PC 18:0_20:2

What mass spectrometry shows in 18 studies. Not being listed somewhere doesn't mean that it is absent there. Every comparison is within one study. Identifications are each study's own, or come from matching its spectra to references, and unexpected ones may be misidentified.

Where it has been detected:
- liver (Mus musculus)  4 studies
- blood plasma (Homo sapiens)  2 studies
- blood serum (Homo sapiens)  2 studies
- heart (Mus musculus)  2 studies
- diabetic foot ulcer (Homo sapiens with Staphylococcus aureus)  1 study
- gingiva (Homo sapiens)  1 study
- skin wound (Mus musculus)  1 study
- colon (Mus musculus)  1 study
- kidney (Mus musculus)  1 study
- testis (Mus musculus)  1 study
- retina (Mus musculus)  1 study
- backfat (Sus scrofa)  1 study

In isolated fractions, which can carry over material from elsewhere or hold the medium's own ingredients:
- retina, photoreceptor outer segments (Danio rerio)  1 study
- brain, synaptic junctions (Mus musculus)  1 study

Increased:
- two-hit HFpEF (high-fat diet + L-NAME) vs control — heart tissue of mice — 1.7-fold (n=3)

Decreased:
- high-fat diet vs normal control chow — kidneys of 8-month-old female C57BL/6J mice — 1.8-fold (n=3)